**Small molecules detected in early-lactation milk of the giant panda (Ailuropoda melanoleuca)**

This list comes from untargeted LC-MS profiling of milk samples taken repeatedly from captive giant pandas from the first days after birth through about day 56. Bears give birth to highly altricial young, and the make-up of their milk shifts as lactation proceeds. Only the identities of compounds are reported here, not their amounts.

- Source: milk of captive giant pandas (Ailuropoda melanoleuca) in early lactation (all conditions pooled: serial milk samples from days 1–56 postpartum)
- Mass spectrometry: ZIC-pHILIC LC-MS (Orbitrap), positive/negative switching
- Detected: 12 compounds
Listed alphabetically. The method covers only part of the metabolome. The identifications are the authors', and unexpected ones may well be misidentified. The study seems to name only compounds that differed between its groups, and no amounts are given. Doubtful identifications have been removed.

- 3'-Sialyllactose
- Cholesterol sulfate
- Citric acid
- Creatine
- Lactose
- LPE 20:4
- LPS 18:1
- N-Acetylputrescine
- Orotic acid
- PC 16:0_18:1
- Phosphocreatine
- Sorbitol

Lactose and 3'-sialyllactose represent the milk sugar fraction, while creatine and phosphocreatine, citrate and orotic acid are small polar metabolites also known from the milks of other mammals. Several membrane lipids and cholesterol sulfate are included, consistent with milk fat globule material. Most names are putative assignments based on accurate mass.